**Pseudomonas putida DOT-T1E efflux-pump mutants: polar metabolites after 60 minutes of liquid toluene shock**

Mutants of the solvent-tolerant Pseudomonas putida DOT-T1E were grown in LB; one lacks the TtgGHI efflux pump and the other lacks the TtgABC pump, and both are grouped here. Cultures in mid-log phase received 0.1% (v/v) toluene, a dose below the minimum inhibitory concentration for either mutant, and were compared after 60 minutes with untreated cultures sampled at the same time. Polar metabolites were measured by gas chromatography–mass spectrometry after derivatisation.

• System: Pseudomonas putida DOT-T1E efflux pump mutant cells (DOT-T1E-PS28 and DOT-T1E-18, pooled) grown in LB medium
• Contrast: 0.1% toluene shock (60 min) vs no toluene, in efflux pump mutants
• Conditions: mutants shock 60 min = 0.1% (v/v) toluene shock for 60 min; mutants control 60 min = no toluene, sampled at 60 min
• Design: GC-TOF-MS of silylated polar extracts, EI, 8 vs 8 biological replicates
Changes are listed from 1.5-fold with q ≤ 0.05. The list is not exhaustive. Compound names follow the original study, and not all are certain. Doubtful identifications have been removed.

Of 30 compounds compared, 4 were higher and none lower in “mutants shock 60 min” than in “mutants control 60 min”.

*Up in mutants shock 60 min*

| Molecule | Factor | Consistent replicates |
| --- | --- | --- |
| Aspartic acid | 2.1× | 8/8 |
| Glycerol | 1.8× | 8/8 |
| Uracil | 1.5× | 8/8 |
| Tyrosine | 1.5× | 8/8 |

Aspartic acid, glycerol, uracil and tyrosine rise, each by about twofold or less. Each side mixes two mutants lacking different pumps, and these mutants differ in how much toluene they accumulate.